Protein abundance in hypocotyls of 7-day-old Arabidopsis thaliana seedlings (1 to 393 of 14181)

Hypocotyls, the embryonic stems between root and cotyledons, were cut from Col-0 seedlings grown for a week on half-strength MS plates under continuous light. The whole tissue was digested and measured by label-free mass spectrometry. Because the seedlings grew in light, the hypocotyl is green and holds chloroplasts.

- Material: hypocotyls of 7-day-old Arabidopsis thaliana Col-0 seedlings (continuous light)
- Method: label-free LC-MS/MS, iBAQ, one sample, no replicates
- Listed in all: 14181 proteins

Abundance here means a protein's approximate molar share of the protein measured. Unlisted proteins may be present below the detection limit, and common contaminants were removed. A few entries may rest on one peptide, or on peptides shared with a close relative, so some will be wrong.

| rank | gene name | protein name | amount (ppm) |
| --- | --- | --- | --- |
| 1 | rbcL | Ribulose bisphosphate carboxylase large chain | 11000 |
| 2 | At4g23670 | Bet v I/Major latex protein domain-containing protein | 7900 |
| 3 | BGLU23 | Beta-glucosidase 23 | 7800 |
| 4 | RCA | Ribulose bisphosphate carboxylase/oxygenase activase, chloroplastic | 7700 |
| 5 | atpB | ATP synthase subunit beta, chloroplastic | 5000 |
| 6 | GSTF9 | Glutathione S-transferase F9 | 4900 |
| 7 | RBCS-2B | Ribulose bisphosphate carboxylase small subunit 2B, chloroplastic | 4900 |
| 8 | PBP1 | PYK10-binding protein 1 | 4800 |
| 9 | psbB | Photosystem II CP47 reaction center protein | 4700 |
| 10 | TIP1-2 | Aquaporin TIP1-2 | 4500 |
| 11 | psbA | Photosystem II protein D1 | 4000 |
| 12 | JAL33 | Jacalin-related lectin 33 | 3900 |
| 13 | GAPC1 | Glyceraldehyde-3-phosphate dehydrogenase GAPC1, cytosolic | 3600 |
| 14 | RPS8A | Small ribosomal subunit protein eS8z | 3600 |
| 15 | A1 |  | 3400 |
| 16 | psbD | Photosystem II D2 protein | 3400 |
| 17 | psbC | Photosystem II CP43 reaction center protein | 3400 |
| 18 | TUBB3 |  | 3300 |
| 19 | TUBA4 |  | 3300 |
| 20 | MS1 | 5-methyltetrahydropteroyltriglutamate--homocysteine methyltransferase 1 | 3200 |
| 21 | CAT3 | Catalase-3 | 3100 |
| 22 | GLL23 | Inactive GDSL esterase/lipase-like protein 23 | 3100 |
| 23 | PGK1 | Phosphoglycerate kinase 1, chloroplastic | 3100 |
| 24 | APX1 | L-ascorbate peroxidase 1, cytosolic | 3000 |
| 25 | atpA | ATP synthase subunit alpha, chloroplastic | 2900 |
| 26 | CICDH | Cytosolic isocitrate dehydrogenase [NADP] | 2700 |
| 27 | MDH1 | Malate dehydrogenase 1, cytoplasmic | 2700 |
| 28 | CYP18-4 | Peptidyl-prolyl cis-trans isomerase CYP18-4 | 2700 |
| 29 | VHA-c3 |  | 2700 |
| 30 | psbH | Photosystem II reaction center protein H | 2700 |
| 31 | At1g53240 | Malate dehydrogenase 1, mitochondrial | 2600 |
| 32 | ENO2 | Bifunctional enolase 2/transcriptional activator | 2500 |
| 33 | LHCB5 | Chlorophyll a-b binding protein CP26, chloroplastic | 2500 |
| 34 | CYP19-1 | Peptidyl-prolyl cis-trans isomerase CYP19-1 | 2500 |
| 35 | GSTU20 | Glutathione S-transferase U20 | 2500 |
| 36 | GAPB | Glyceraldehyde-3-phosphate dehydrogenase GAPB, chloroplastic | 2400 |
| 37 | SAHH1 | Adenosylhomocysteinase 1 | 2400 |
| 38 | METK3 | S-adenosylmethionine synthase 3 | 2400 |
| 39 | JAL22 | Jacalin-related lectin 22 | 2400 |
| 40 | DHAR1 | Glutathione S-transferase DHAR1, mitochondrial | 2400 |
| 41 | At1g32060 | Phosphoribulokinase, chloroplastic | 2400 |
| 42 | ADK1 | Adenosine kinase 1 | 2300 |
| 43 | GLN2 | Glutamine synthetase, chloroplastic/mitochondrial | 2300 |
| 44 | PSBO1 | Oxygen-evolving enhancer protein 1-1, chloroplastic | 2300 |
| 45 | DRT112 | Plastocyanin major isoform, chloroplastic | 2300 |
| 46 | RPL30C | Large ribosomal subunit protein eL30x | 2300 |
| 47 | HSP70-1 | Heat shock 70 kDa protein 1 | 2300 |
| 48 | RPL9B | Large ribosomal subunit protein uL6z/uL6y | 2300 |
| 49 | TKL-1 | Transketolase-1, chloroplastic | 2200 |
| 50 | At4g23680 | Bet v I/Major latex protein domain-containing protein | 2200 |
| 51 | TIP1-1 | Aquaporin TIP1-1 | 2200 |
| 52 | BCA2 | Beta carbonic anhydrase 2, chloroplastic | 2200 |
| 53 | NAI2 | TSA1-like protein | 2200 |
| 54 | At5g08690 | ATP synthase subunit beta-2, mitochondrial | 2200 |
| 55 | GDCST | Aminomethyltransferase, mitochondrial | 2200 |
| 56 | ACT7 | Actin-7 | 2200 |
| 57 | LHCA3 | Photosystem I chlorophyll a/b-binding protein 3-1, chloroplastic | 2100 |
| 58 | THI1 | Thiamine thiazole synthase, chloroplastic | 2100 |
| 59 | RPS20A | Small ribosomal subunit protein uS10z/uS10x | 2100 |
| 60 | psaC | Photosystem I iron-sulfur center | 2100 |
| 61 | RPL6B | Large ribosomal subunit protein eL6y | 2100 |
| 62 | RPL23AB | Large ribosomal subunit protein uL23y | 2000 |
| 63 | RPS17B | Small ribosomal subunit protein eS17y | 2000 |
| 64 | CAT2 | Catalase-2 | 2000 |
| 65 | LOS1 | Elongation factor 2 | 2000 |
| 66 | RPS13B | Small ribosomal subunit protein uS15y | 2000 |
| 67 | RPS4B | Small ribosomal subunit protein eS4y | 2000 |
| 68 | PRXIIB | Peroxiredoxin-2B | 2000 |
| 69 | CTIMC | Triosephosphate isomerase, cytosolic | 1900 |
| 70 | RBCS-1A | Ribulose bisphosphate carboxylase small subunit 1A, chloroplastic | 1900 |
| 71 | CYP18-3 | Peptidyl-prolyl cis-trans isomerase CYP18-3 | 1900 |
| 72 | PSBP1 | Oxygen-evolving enhancer protein 2-1, chloroplastic | 1900 |
| 73 | XTH4 | Xyloglucan endotransglucosylase/hydrolase protein 4 | 1900 |
| 74 | RPL15A | Large ribosomal subunit protein eL15z | 1900 |
| 75 | ML3 | MD-2-related lipid-recognition protein 3 | 1900 |
| 76 | RPSaA | Small ribosomal subunit protein uS2z | 1900 |
| 77 | SHM1 | Serine hydroxymethyltransferase 1, mitochondrial | 1900 |
| 78 | RPL8C | Large ribosomal subunit protein uL2x | 1900 |
| 79 | MLP43 | MLP-like protein 43 | 1900 |
| 80 | At3g62290 | AT3G62290 protein | 1900 |
| 81 | DGR2 | Protein DUF642 L-GALACTONO-1,4-LACTONE-RESPONSIVE GENE 2 | 1800 |
| 82 | PSBQ1 | Oxygen-evolving enhancer protein 3-1, chloroplastic | 1800 |
| 83 | GGAT1 | Glutamate--glyoxylate aminotransferase 1 | 1800 |
| 84 | FBA2 | Fructose-bisphosphate aldolase 2, chloroplastic | 1700 |
| 85 | EIF4A1 | Eukaryotic initiation factor 4A-1 | 1700 |
| 86 | RPL5A | Large ribosomal subunit protein uL18z | 1700 |
| 87 | At5g19510 | Elongation factor 1-beta 2 | 1700 |
| 88 | At3g20820 | Leucine-rich repeat-containing N-terminal plant-type domain-containing protein | 1700 |
| 89 | GAPA1 | Glyceraldehyde-3-phosphate dehydrogenase GAPA1, chloroplastic | 1700 |
| 90 | VHA-B1 | V-type proton ATPase subunit B1 | 1700 |
| 91 | VDAC1 | Mitochondrial outer membrane protein porin 1 | 1700 |
| 92 | RPL18C | Large ribosomal subunit protein eL18x | 1700 |
| 93 | NIT1 | Nitrilase 1 | 1700 |
| 94 | FBA8 | Fructose-bisphosphate aldolase 8, cytosolic | 1700 |
| 95 | RPL26A | Large ribosomal subunit protein uL24z | 1700 |
| 96 | TCTP1 | Translationally-controlled tumor protein 1 | 1600 |
| 97 | GSTU19 | Glutathione S-transferase U19 | 1600 |
| 98 | AAC1 | ADP,ATP carrier protein 1, mitochondrial | 1600 |
| 99 | At3g16530 | Lectin-like protein At3g16530 | 1600 |
| 100 | JAL34 | Jacalin-related lectin 34 | 1600 |
| 101 | GLO1 | Glycolate oxidase 1 | 1600 |
| 102 | RPL14B | Large ribosomal subunit protein eL14y | 1600 |
| 103 | GLDP1 | Glycine dehydrogenase (decarboxylating) 1, mitochondrial | 1600 |
| 104 | RPL27AB | Large ribosomal subunit protein uL15y | 1600 |
| 105 | RPS30A | Small ribosomal subunit protein eS30z/eS30y/eS30x | 1500 |
| 106 | petA | Cytochrome f | 1500 |
| 107 | RUB1 | Ubiquitin-NEDD8-like protein RUB1 | 1500 |
| 108 | psaD1 | Photosystem I reaction center subunit II-1, chloroplastic | 1500 |
| 109 | ACT2 | Actin-2 | 1500 |
| 110 | TUFA | Elongation factor Tu, chloroplastic | 1500 |
| 111 | psaB | Photosystem I P700 chlorophyll a apoprotein A2 | 1500 |
| 112 | VHA-A | V-type proton ATPase catalytic subunit A | 1500 |
| 113 | TRX3 | Thioredoxin H3 | 1500 |
| 114 | At5g07030 | Peptidase A1 domain-containing protein | 1500 |
| 115 | RPL7AB | Large ribosomal subunit protein eL8y | 1500 |
| 116 | METK4 | S-adenosylmethionine synthase 4 | 1500 |
| 117 | RPS6B | Small ribosomal subunit protein eS6y | 1500 |
| 118 | GLX1 | Lactoylglutathione lyase GLX1 | 1500 |
| 119 | At2g44790 | Uclacyanin-2 | 1500 |
| 120 | RPS27AB | Ubiquitin-ribosomal protein eS31y fusion protein | 1400 |
| 121 | CYP20-3 | Peptidyl-prolyl cis-trans isomerase CYP20-3, chloroplastic | 1400 |
| 122 | PGK3 | Phosphoglycerate kinase 3, cytosolic | 1400 |
| 123 | At3g26450 | Major latex protein, putative | 1400 |
| 124 | RPS11A | Small ribosomal subunit protein uS17z | 1400 |
| 125 | PLAT2 | PLAT domain-containing protein 2 | 1400 |
| 126 | RPL23A | Large ribosomal subunit protein uL14x/uL14z/uL14y | 1400 |
| 127 | CSP41B | Chloroplast stem-loop binding protein of 41 kDa b, chloroplastic | 1400 |
| 128 | LFNR1 | Ferredoxin--NADP reductase, leaf isozyme 1, chloroplastic | 1400 |
| 129 | HSP90-2 | Heat shock protein 90-2 | 1400 |
| 130 | At1g07660 | Histone H4 | 1400 |
| 131 | ADH2 | Alcohol dehydrogenase class-3 | 1400 |
| 132 | ARP1 | Large ribosomal subunit protein uL3z | 1400 |
| 133 | AGP31 | Non-classical arabinogalactan protein 31 | 1400 |
| 134 | LHCB1.1 |  | 1400 |
| 135 | RPS24B | Small ribosomal subunit protein eS24y | 1300 |
| 136 | RPL13B | Large ribosomal subunit protein eL13z | 1300 |
| 137 | RPP2A | Large ribosomal subunit protein P2z | 1300 |
| 138 | NSP4 | Thiohydroximate-O-sulfate sulfur/sulfate-lyase (nitrile-forming) NSP4 | 1300 |
| 139 | JAL35 | Jacalin-related lectin 35 | 1300 |
| 140 | BIP2 | Heat shock 70 kDa protein BIP2 | 1300 |
| 141 | psbE | Cytochrome b559 subunit alpha | 1300 |
| 142 | GRXC2 | Glutaredoxin-C2 | 1300 |
| 143 | RPL11B | Large ribosomal subunit protein uL5y/uL5x/uL5w | 1300 |
| 144 | At1g30230 | Elongation factor 1-delta 1 | 1300 |
| 145 | At2g07698 | ATP synthase subunit alpha, mitochondrial | 1200 |
| 146 | RPL28A | Large ribosomal subunit protein eL28z | 1200 |
| 147 | At3g55800 | Sedoheptulose-1,7-bisphosphatase, chloroplastic | 1200 |
| 148 | FSD1 | Superoxide dismutase [Fe] 1, chloroplastic | 1200 |
| 149 | HIRD11 | Dehydrin HIRD11 | 1200 |
| 150 | At3g08030 | Uncharacterized protein At3g08030 | 1200 |
| 151 | RPP3B | Large ribosomal subunit protein P3y | 1200 |
| 152 | IMDH1 | 3-isopropylmalate dehydrogenase 1, chloroplastic | 1200 |
| 153 | FKBP12 | Peptidyl-prolyl cis-trans isomerase FKBP12 | 1200 |
| 154 | RACK1A | Small ribosomal subunit protein RACK1z | 1200 |
| 155 | MLP28 | MLP-like protein 28 | 1200 |
| 156 | RPS9B | Small ribosomal subunit protein uS4z | 1200 |
| 157 | DJ1A | Protein DJ-1 homolog A | 1200 |
| 158 | STR16 | Thiosulfate sulfurtransferase 16, chloroplastic | 1200 |
| 159 | ELF5A-2 | Eukaryotic translation initiation factor 5A-2 | 1200 |
| 160 | RPL4D | Large ribosomal subunit protein uL4y | 1200 |
| 161 | RBG7 | Glycine-rich RNA-binding protein 7 | 1200 |
| 162 | CYSC1 | Bifunctional L-3-cyanoalanine synthase/cysteine synthase C1, mitochondrial | 1200 |
| 163 | PDF2.3 | Defensin-like protein 1 | 1200 |
| 164 | LHCB4.2 | Chlorophyll a-b binding protein CP29.2, chloroplastic | 1200 |
| 165 | At3g12390 | Nascent polypeptide-associated complex subunit alpha-like protein 1 | 1200 |
| 166 | TIM | Triosephosphate isomerase, chloroplastic | 1100 |
| 167 | RPS2C | Small ribosomal subunit protein uS5x | 1100 |
| 168 | RBCS-1B | Ribulose bisphosphate carboxylase small subunit 1B, chloroplastic | 1100 |
| 169 | atpF | ATP synthase subunit b, chloroplastic | 1100 |
| 170 | GSTF10 | Glutathione S-transferase F10 | 1100 |
| 171 | RPL18AB | Large ribosomal subunit protein eL20y | 1100 |
| 172 | RD21A | Cysteine proteinase RD21A | 1100 |
| 173 | VDAC3 | Mitochondrial outer membrane protein porin 3 | 1100 |
| 174 | ASP1 | Aspartate aminotransferase, mitochondrial | 1100 |
| 175 | petC | Cytochrome b6-f complex iron-sulfur subunit, chloroplastic | 1100 |
| 176 | NSP1 | Thiohydroximate-O-sulfate sulfur/sulfate-lyase (nitrile-forming) NSP1 | 1100 |
| 177 | OASA1 | Cysteine synthase 1 | 1100 |
| 178 | RPS28A | Small ribosomal subunit protein eS28z/eS28y | 1100 |
| 179 | RPS3B | Small ribosomal subunit protein uS3y | 1100 |
| 180 | ANN1 | Annexin D1 | 1100 |
| 181 | psaA | Photosystem I P700 chlorophyll a apoprotein A1 | 1100 |
| 182 | PSBS | Photosystem II 22 kDa protein, chloroplastic | 1100 |
| 183 | psbF | Cytochrome b559 subunit beta | 1100 |
| 184 | PGLP1A |  | 1100 |
| 185 | FLA8 | Fasciclin-like arabinogalactan protein 8 | 1100 |
| 186 | SHM4 | Serine hydroxymethyltransferase 4 | 1100 |
| 187 | PLAT1 | PLAT domain-containing protein 1 | 1000 |
| 188 | H2B | Histone H2B.6 | 1000 |
| 189 | GER3 | Germin-like protein subfamily 3 member 3 | 1000 |
| 190 | RPS26B | Small ribosomal subunit protein eS26z | 1000 |
| 191 | CPN20 | 20 kDa chaperonin, chloroplastic | 1000 |
| 192 | XTH7 | Probable xyloglucan endotransglucosylase/hydrolase protein 7 | 1000 |
| 193 | RPL17B | Large ribosomal subunit protein uL22y | 1000 |
| 194 | LAP1 | Leucine aminopeptidase 1 | 1000 |
| 195 | RAN1 | GTP-binding nuclear protein Ran-1 | 1000 |
| 196 | VDAC2 | Mitochondrial outer membrane protein porin 2 | 1000 |
| 197 | PSAF | Photosystem I reaction center subunit III, chloroplastic | 1000 |
| 198 | SBP2 | Selenium-binding protein 2 | 1000 |
| 199 | PRXIIF | Peroxiredoxin-2F, mitochondrial | 1000 |
| 200 | CP31A | 31 kDa ribonucleoprotein, chloroplastic | 1000 |
| 201 | THFS | Formate--tetrahydrofolate ligase | 1000 |
| 202 | ASN2 | Asparagine synthetase [glutamine-hydrolyzing] 2 | 990 |
| 203 | CSP41A | Chloroplast stem-loop binding protein of 41 kDa a, chloroplastic | 990 |
| 204 | ENODL19 | Early nodulin-like protein 19 | 990 |
| 205 | BAS1 | 2-Cys peroxiredoxin BAS1, chloroplastic | 990 |
| 206 | CPN60A1 | Chaperonin 60 subunit alpha 1, chloroplastic | 990 |
| 207 | AT3G44100 |  | 980 |
| 208 | MTHFR1 | Methylenetetrahydrofolate reductase (NADH) 1 | 980 |
| 209 | RPP0B | Large ribosomal subunit protein uL10y | 980 |
| 210 | CFBP1 | Fructose-1,6-bisphosphatase 1, chloroplastic | 970 |
| 211 | RPL32A | Large ribosomal subunit protein eL32z | 960 |
| 212 | LHCB6 |  | 960 |
| 213 | At1g57720 | Probable elongation factor 1-gamma 2 | 960 |
| 214 | RPL21A | Large ribosomal subunit protein eL21z/eL21y | 950 |
| 215 | SIR | Assimilatory sulfite reductase (ferredoxin), chloroplastic | 930 |
| 216 | RPL7B | Large ribosomal subunit protein uL30y | 920 |
| 217 | NDK1 | Nucleoside diphosphate kinase 1 | 920 |
| 218 | MDAR1 | Monodehydroascorbate reductase 1, peroxisomal | 920 |
| 219 | GDH2 | Glutamate dehydrogenase 2 | 920 |
| 220 | PRXIIE | Peroxiredoxin-2E, chloroplastic | 910 |
| 221 | APS1 | ATP sulfurylase 1, chloroplastic | 910 |
| 222 | CLPC1 | Chaperone protein ClpC1, chloroplastic | 910 |
| 223 | NADP-ME2 | NADP-dependent malic enzyme 2 | 910 |
| 224 | GSL-OH | Probable 2-oxoacid dependent dioxygenase | 910 |
| 225 | HSP70-6 | Heat shock 70 kDa protein 6, chloroplastic | 910 |
| 226 | At1g78850 | EP1-like glycoprotein 3 | 900 |
| 227 | AAE3 | Oxalate--CoA ligase | 900 |
| 228 | ACO3 | Aconitate hydratase 3, mitochondrial | 900 |
| 229 | At1g29670 | GDSL esterase/lipase At1g29670 | 890 |
| 230 | CPN60B1 | Chaperonin 60 subunit beta 1, chloroplastic | 880 |
| 231 | VHA-E1 | V-type proton ATPase subunit E1 | 880 |
| 232 | ATTLL1 |  | 880 |
| 233 | LEC | Lectin-like protein LEC | 880 |
| 234 | OMT1 | Flavone 3'-O-methyltransferase 1 | 880 |
| 235 | RPL10C | Large ribosomal subunit protein uL16x | 870 |
| 236 | PSAL | Photosystem I reaction center subunit XI, chloroplastic | 870 |
| 237 | PLDALPHA1 | Phospholipase D alpha 1 | 870 |
| 238 | RPS15AA | Small ribosomal subunit protein uS8z/uS8w | 860 |
| 239 | At1g09310 | T31J12.3 protein | 860 |
| 240 | PRF2 | Profilin-2 | 860 |
| 241 | PDH2 | Pyruvate dehydrogenase E1 component subunit beta-1, mitochondrial | 850 |
| 242 | CCH | Copper transport protein CCH | 850 |
| 243 | PDX13 | Pyridoxal 5'-phosphate synthase subunit PDX1.3 | 850 |
| 244 | CAS | Calcium sensing receptor, chloroplastic | 850 |
| 245 | BCA1 | Beta carbonic anhydrase 1, chloroplastic | 840 |
| 246 | RPS18A | Small ribosomal subunit protein uS13z/uS13y/uS13x | 840 |
| 247 | SDH | Sorbitol dehydrogenase | 840 |
| 248 | RPS14C | Small ribosomal subunit protein uS11x | 830 |
| 249 | RPL27B | Large ribosomal subunit protein eL27y | 830 |
| 250 | At5g26280 | AT5g26280/T19G15_130 | 830 |
| 251 | At3g17020 | AT3g17020/K14A17_14 | 820 |
| 252 | NIR1 | Ferredoxin--nitrite reductase, chloroplastic | 820 |
| 253 | DIR13 | Dirigent protein 13 | 820 |
| 254 | MPT3 | Mitochondrial phosphate carrier protein 3, mitochondrial | 810 |
| 255 | RPS7C | Small ribosomal subunit protein eS7x | 810 |
| 256 | PRF1 | Profilin-1 | 810 |
| 257 | RPS25B | Small ribosomal subunit protein eS25y | 800 |
| 258 | MSD1 | Superoxide dismutase [Mn] 1, mitochondrial | 800 |
| 259 | GLU1 | Ferredoxin-dependent glutamate synthase 1, chloroplastic/mitochondrial | 800 |
| 260 | PED1 | 3-ketoacyl-CoA thiolase 2, peroxisomal | 790 |
| 261 | AGT1 | Serine--glyoxylate aminotransferase | 780 |
| 262 | IIL1 | 3-isopropylmalate dehydratase large subunit, chloroplastic | 780 |
| 263 | RPS23B | Small ribosomal subunit protein uS12y | 780 |
| 264 | RPL36C | Large ribosomal subunit protein eL36x | 780 |
| 265 | PME3 | Pectinesterase/pectinesterase inhibitor 3 | 770 |
| 266 | AT1G03230 |  | 770 |
| 267 | RPL34C | Large ribosomal subunit protein eL34x | 760 |
| 268 | LPD1 | Dihydrolipoyl dehydrogenase 1, mitochondrial | 760 |
| 269 | FQR1 | NAD(P)H dehydrogenase (quinone) FQR1 | 760 |
| 270 | GGP1 | Gamma-glutamyl peptidase 1 | 760 |
| 271 | MLP328 | MLP-like protein 328 | 760 |
| 272 | RPL34B | Large ribosomal subunit protein eL34y | 760 |
| 273 | At5g20950 | Beta-D-glucan exohydrolase-like protein | 750 |
| 274 | At3g26460 | Major latex protein-like | 750 |
| 275 | MPPalpha1 | Probable mitochondrial-processing peptidase subunit alpha-1, mitochondrial | 750 |
| 276 | RPL6A | Large ribosomal subunit protein eL6z | 750 |
| 277 | LHCB3 | Chlorophyll a-b binding protein 3, chloroplastic | 740 |
| 278 | RPL35A | Large ribosomal subunit protein uL29z | 730 |
| 279 | GLN1-2 | Glutamine synthetase cytosolic isozyme 1-2 | 720 |
| 280 | RPS3AB | Small ribosomal subunit protein eS1y | 720 |
| 281 | GAD2 | Glutamate decarboxylase 2 | 720 |
| 282 | PER3 | Peroxidase 3 | 710 |
| 283 | UBC10 | Ubiquitin-conjugating enzyme E2 10 | 710 |
| 284 | RPS11C | Small ribosomal subunit protein uS17x | 710 |
| 285 | LTP1 | Non-specific lipid-transfer protein 1 | 710 |
| 286 | At3g58610 | Ketol-acid reductoisomerase, chloroplastic | 710 |
| 287 | SSU3 | 3-isopropylmalate dehydratase small subunit 3 | 710 |
| 288 | At1g78830 | EP1-like glycoprotein 2 | 700 |
| 289 | FLA7 | Fasciclin-like arabinogalactan protein 7 | 700 |
| 290 | PCAP1 | Plasma membrane-associated cation-binding protein 1 | 700 |
| 291 | PPA6 | Soluble inorganic pyrophosphatase 6, chloroplastic | 690 |
| 292 | PIP2-1 | Aquaporin PIP2-1 | 690 |
| 293 | GDH3 | Glycine cleavage system H protein 3, mitochondrial | 680 |
| 294 | RPL30B | Large ribosomal subunit protein eL30y | 680 |
| 295 | LHB1B2 |  | 670 |
| 296 | TUBA3 |  | 670 |
| 297 | RPS27B | Small ribosomal subunit protein eS27y | 670 |
| 298 | P23-1 | Co-chaperone protein p23-1 | 670 |
| 299 | At3g05730 | Defensin-like protein 205 | 670 |
| 300 | HPR | Glycerate dehydrogenase HPR, peroxisomal | 670 |
| 301 | PER12 | Peroxidase 12 | 670 |
| 302 | POP2 | Gamma-aminobutyrate transaminase POP2, mitochondrial | 670 |
| 303 | RPS19A | Small ribosomal subunit protein eS19z | 670 |
| 304 | CAD9 | Probable cinnamyl alcohol dehydrogenase 9 | 660 |
| 305 | AHA1 | ATPase 1, plasma membrane-type | 660 |
| 306 | FTSH2 | ATP-dependent zinc metalloprotease FTSH 2, chloroplastic | 660 |
| 307 | GSA2 | Glutamate-1-semialdehyde 2,1-aminomutase 2, chloroplastic | 650 |
| 308 | PDIL1-1 | Protein disulfide isomerase-like 1-1 | 650 |
| 309 | ATPC1 | ATP synthase gamma chain 1, chloroplastic | 650 |
| 310 | At1g54860 | (thale cress) hypothetical protein | 650 |
| 311 | KAS1 | 3-oxoacyl-[acyl-carrier-protein] synthase I, chloroplastic | 640 |
| 312 | PSAT1 | Phosphoserine aminotransferase 1, chloroplastic | 640 |
| 313 | At3g47070 | Uncharacterized protein At3g47070 | 640 |
| 314 | ALDH2B4 | Aldehyde dehydrogenase family 2 member B4, mitochondrial | 640 |
| 315 | PSBQ2 | Oxygen-evolving enhancer protein 3-2, chloroplastic | 640 |
| 316 | UGT74B1 | UDP-glycosyltransferase 74B1 | 640 |
| 317 | At1g75280 | Isoflavone reductase homolog P3 | 630 |
| 318 | RPS5A | Small ribosomal subunit protein uS7z | 630 |
| 319 | LTPG1 | Non-specific lipid transfer protein GPI-anchored 1 | 630 |
| 320 | RPE | Ribulose-5-phosphate-3-epimerase, chloroplastic | 630 |
| 321 | RPL38A | Large ribosomal subunit protein eL38z/eL38y | 630 |
| 322 | CDC48A | Cell division control protein 48 homolog A | 630 |
| 323 | At2g31390 | Probable fructokinase-1 | 630 |
| 324 | GSH1 | Glutamate--cysteine ligase, chloroplastic | 620 |
| 325 | At1g33590 | Leucine-rich repeat (LRR) family protein | 620 |
| 326 | PER32 | Peroxidase 32 | 620 |
| 327 | At3g24170 | Glutathione reductase, cytosolic | 620 |
| 328 | At3g47520 | Malate dehydrogenase, chloroplastic | 620 |
| 329 | At2g27330 | At2g27330 | 620 |
| 330 | NTR2 | Thioredoxin reductase 2 | 610 |
| 331 | JAL11 | Jacalin-related lectin 11 | 610 |
| 332 | XYL1 | Alpha-xylosidase 1 | 610 |
| 333 | PRXQ | Peroxiredoxin Q, chloroplastic | 600 |
| 334 | RPL37AC | Large ribosomal subunit protein eL43y | 600 |
| 335 | CBSX3 | CBS domain-containing protein CBSX3, mitochondrial | 600 |
| 336 | CPEFG | Elongation factor G, chloroplastic | 600 |
| 337 | At1g14940 | Bet v I/Major latex protein domain-containing protein | 600 |
| 338 | OASB | Cysteine synthase, chloroplastic/chromoplastic | 590 |
| 339 | At3g07230 | Wound-induced basic protein | 590 |
| 340 | TUBB4 | Tubulin beta-4 chain | 590 |
| 341 | RPS24A | Small ribosomal subunit protein eS24z | 590 |
| 342 | E1 ALPHA | Pyruvate dehydrogenase E1 component subunit alpha-1, mitochondrial | 590 |
| 343 | PGM2 | Probable 2,3-bisphosphoglycerate-independent phosphoglycerate mutase 2 | 590 |
| 344 | EXPA3 | Expansin-A3 | 590 |
| 345 | CGS1 | Cystathionine gamma-synthase 1, chloroplastic | 590 |
| 346 | DTC | Mitochondrial dicarboxylate/tricarboxylate transporter DTC | 580 |
| 347 | At3g15360 | Thioredoxin M4, chloroplastic | 580 |
| 348 | HOL1 | Thiocyanate methyltransferase 1 | 580 |
| 349 | SAL1 | 3'(2'),5'-bisphosphate nucleotidase 1 | 580 |
| 350 | PIP1-2 | Aquaporin PIP1-2 | 580 |
| 351 | RPL12B | Large ribosomal subunit protein uL11y | 580 |
| 352 | PGM1 | 2,3-bisphosphoglycerate-independent phosphoglycerate mutase 1 | 580 |
| 353 | GAMMACA2 | Gamma carbonic anhydrase 2, mitochondrial | 570 |
| 354 | rpl16 | Large ribosomal subunit protein uL16c | 570 |
| 355 | MDAR2 | Monodehydroascorbate reductase 2 | 570 |
| 356 | ACO2 | 1-aminocyclopropane-1-carboxylate oxidase 2 | 570 |
| 357 | atpE | ATP synthase epsilon chain, chloroplastic | 570 |
| 358 | RPL8A | Large ribosomal subunit protein uL2z | 570 |
| 359 | TRXM2 | Thioredoxin M2, chloroplastic | 570 |
| 360 | LRX3 | Leucine-rich repeat extensin-like protein 3 | 570 |
| 361 | MS2 | 5-methyltetrahydropteroyltriglutamate--homocysteine methyltransferase 2 | 570 |
| 362 | ERD14 | Dehydrin ERD14 | 560 |
| 363 | SBT1.8 | Subtilisin-like protease SBT1.8 | 560 |
| 364 | PGD2 | 6-phosphogluconate dehydrogenase, decarboxylating 2 | 560 |
| 365 | HTR2 | Histone H3.1 | 560 |
| 366 | FTSH1 | ATP-dependent zinc metalloprotease FTSH 1, chloroplastic | 560 |
| 367 | PSAH1 | Photosystem I reaction center subunit VI-1, chloroplastic | 560 |
| 368 | MAM1 | Methylthioalkylmalate synthase 1, chloroplastic | 560 |
| 369 | At1g14810 | Semialdehyde dehydrogenase family protein | 560 |
| 370 | CAC2 | Biotin carboxylase, chloroplastic | 550 |
| 371 | TUBB5 | Tubulin beta-5 chain | 550 |
| 372 | rpl2-A | Large ribosomal subunit protein uL2cz/uL2cy | 550 |
| 373 | UGP1 | UTP--glucose-1-phosphate uridylyltransferase 1 | 550 |
| 374 | RPL34A | Large ribosomal subunit protein eL34z | 550 |
| 375 | MLP423 | MLP-like protein 423 | 550 |
| 376 | PAB1 | Proteasome subunit alpha type-2-A | 550 |
| 377 | LTPG31 | Non-specific lipid transfer protein GPI-anchored 31 | 550 |
| 378 | SSU2 | 3-isopropylmalate dehydratase small subunit 2 | 550 |
| 379 | At2g20420 | Succinate--CoA ligase [ADP-forming] subunit beta, mitochondrial | 540 |
| 380 | TUBB6 | Tubulin beta-6 chain | 540 |
| 381 | CPN60 | Chaperonin CPN60, mitochondrial | 540 |
| 382 | RPI3 | Probable ribose-5-phosphate isomerase 3, chloroplastic | 540 |
| 383 | OPR1 | 12-oxophytodienoate reductase 1 | 540 |
| 384 | RPS28C | Small ribosomal subunit protein eS28x | 540 |
| 385 | PPC2 | Phosphoenolpyruvate carboxylase 2 | 540 |
| 386 | BCAT4 | Methionine aminotransferase BCAT4 | 540 |
| 387 | LHCB4.1 | Chlorophyll a-b binding protein CP29.1, chloroplastic | 540 |
| 388 | IDH1 | Isocitrate dehydrogenase [NAD] regulatory subunit 1, mitochondrial | 530 |
| 389 | At5g11200 | RNA helicase | 530 |
| 390 | PER39 | Peroxidase 39 | 530 |
| 391 | rpl14 | Large ribosomal subunit protein uL14c | 530 |
| 392 | HCF136 | Photosystem II stability/assembly factor HCF136, chloroplastic | 530 |
| 393 | PGD3 | 6-phosphogluconate dehydrogenase, decarboxylating 3, chloroplastic | 530 |

Alongside Rubisco and photosystem II core subunits, the top of the list carries the ER-body β-glucosidase BGLU23 (PYK10), its binding partner PBP1 and the jacalin-related lectins JAL33 and JAL22. This ER-body β-glucosidase and its associated cytosolic lectins are typical of young Arabidopsis seedlings. Glutathione S-transferase F9 and aquaporins TIP1-1 and TIP1-2 also rank highly.